# Amino acids and methionine-cycle metabolites in Navicula pelliculosa grown with vitamin B12 under low light

The diatom Navicula (Fistulifera) pelliculosa CCMP 543 was grown in cobalamin-replete medium under low light and filtered in exponential phase. Polar metabolites, including amino acids, urea-cycle intermediates and the methyl donor S-adenosylmethionine, were measured by positive-mode HILIC mass spectrometry against standards.

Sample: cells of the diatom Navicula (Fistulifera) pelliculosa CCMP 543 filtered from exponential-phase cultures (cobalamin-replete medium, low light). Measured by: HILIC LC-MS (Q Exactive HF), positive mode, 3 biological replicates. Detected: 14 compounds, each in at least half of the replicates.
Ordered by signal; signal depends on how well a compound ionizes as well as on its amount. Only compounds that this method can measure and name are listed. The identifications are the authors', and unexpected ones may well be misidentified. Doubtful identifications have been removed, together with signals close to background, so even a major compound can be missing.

rank,molecule
1,Proline
2,Arginine
3,Glutamic acid
4,Glutamine
5,Ornithine
6,Asparagine
7,Histidine
8,Lysine
9,Citrulline
10,Tyrosine
11,Aspartic acid
12,S-Adenosylhomocysteine
13,S-Adenosylmethionine
14,Argininosuccinic acid

Proline dominates the signal. Diatoms commonly accumulate proline as a compatible osmolyte.